**Caecal bile acids in male C57BL/6J mice after 12 hours of high-fat diet versus chow**

Young male C57BL/6J mice were switched to a high-fat diet or kept on standard chow, and caecal content was sampled 12 hours later. A targeted bile acid panel was measured by LC-MS/MS. Taurine-conjugated bile acids come directly from the liver via bile, whereas unconjugated and secondary forms reflect bacterial processing in the gut.

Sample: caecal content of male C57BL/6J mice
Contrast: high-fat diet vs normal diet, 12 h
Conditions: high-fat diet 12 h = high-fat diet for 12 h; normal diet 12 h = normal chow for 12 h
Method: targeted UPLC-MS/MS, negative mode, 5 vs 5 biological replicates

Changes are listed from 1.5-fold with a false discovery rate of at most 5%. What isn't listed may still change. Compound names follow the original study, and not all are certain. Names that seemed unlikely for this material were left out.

Of 22 compounds compared, 6 were higher and none lower in “high-fat diet 12 h” than in “normal diet 12 h”.

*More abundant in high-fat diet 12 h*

| Metabolite | Factor | q |
| --- | --- | --- |
| Tauro-alpha-muricholic acid | 8.3× | 0.002 |
| Cholic acid | 5.7× | 0.006 |
| Taurocholic acid | 5.6× | 0.006 |
| Chenodeoxycholic acid | 3.9× | 0.02 |
| Tauro-beta-muricholic acid | 3.3× | 0.03 |
| Hyodeoxycholic acid | 2.9× | 0.002 |

Higher levels after high-fat feeding include taurine-conjugated primary bile acids (tauro-alpha-muricholic, taurocholic and tauro-beta-muricholic acid) and the unconjugated primary acids cholic and chenodeoxycholic acid. The pattern fits more liver-derived bile reaching the caecum within hours of the diet change.